Metabolites identified in serum of male C57BL/6 mice after rotator cuff repair surgery or sham surgery (positive ion mode)

Adult male mice received sham surgery, surgical repair of the supraspinatus tendon to model a rotator cuff tear, or that repair followed by weeks of moderate treadmill exercise, and serum was collected a day after the last session. The work examined whether exercise alters gut microbes and blood metabolites in ways linked to tendon-to-bone healing. Listed here are compounds detected by untargeted liquid chromatography-mass spectrometry in positive ion mode, pooled over all groups, with no amounts given.

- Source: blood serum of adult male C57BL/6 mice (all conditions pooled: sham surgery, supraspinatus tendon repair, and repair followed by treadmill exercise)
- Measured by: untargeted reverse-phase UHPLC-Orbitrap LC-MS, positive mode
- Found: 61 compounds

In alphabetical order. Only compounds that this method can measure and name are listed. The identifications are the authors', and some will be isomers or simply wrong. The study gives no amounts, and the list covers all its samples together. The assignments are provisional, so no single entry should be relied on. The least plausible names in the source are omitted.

- 1-Methylhistamine
- 2-Methylbutyrylcarnitine
- 3-Hydroxybutyrylcarnitine
- 3-Methylhistamine or 1-Methylhistamine
- 4-Pyridoxic acid
- 5'-Methylthioadenosine
- Alloisoleucine or Isoleucine
- Biliverdin
- CAR 10:0
- CAR 14:0
- CAR 14:1
- CAR 16:0
- CAR 2:0
- CAR 3:0
- CAR 4:0
- CAR 8:0
- Carnitine
- Corticosterone
- Creatine
- Creatinine
- Cytidine
- Daidzein
- DG 18:0_18:2
- DG 18:0_20:4
- Ergothioneine
- Flavin mononucleotide or Riboflavin
- gamma-Glu-Leu
- gamma-Glu-Tyr
- gamma-Glu-Val
- Genistein
- Glu-Tyr
- Glu-Val
- Hippuric acid
- Kynurenic acid
- LPC 14:0
- LPC 15:0 or CE 22:5
- LPC 16:1
- LPC 17:0
- LPC 18:0
- LPC 18:1
- LPC 20:0
- LPC 20:2
- LPC 20:4
- LPC 22:6
- LPC O-18:0
- LPE 16:0
- MG 16:0
- MG 18:1
- N-Acetylasparagine
- N-Acetylphenylalanine
- N-Acetyltryptophan
- Nicotinamide
- Ornithine
- PC 14:0_18:1
- PC 16:0_20:5
- PC 16:0_22:5
- PC 16:0_22:6
- Proline
- Pyridoxal
- Pyroglutamic acid
- Trimethylamine N-oxide

A series of acylcarnitines from acetylcarnitine up to palmitoylcarnitine is detected, together with free carnitine, reflecting fatty acid transport into mitochondria. Several gamma-glutamyl dipeptides appear, as do the soy isoflavones daidzein and genistein, which most likely come from the plant-based chow. Corticosterone is the main glucocorticoid of rodents, and trimethylamine N-oxide arises from gut bacterial metabolism of dietary choline and carnitine followed by oxidation in the liver.